Cer 40:0

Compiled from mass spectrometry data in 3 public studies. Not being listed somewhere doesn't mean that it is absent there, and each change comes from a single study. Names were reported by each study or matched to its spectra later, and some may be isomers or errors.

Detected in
- breast cancer cell lines (Homo sapiens) | 1 study
- blood plasma (Homo sapiens) | 1 study
- blood serum (Homo sapiens) | 1 study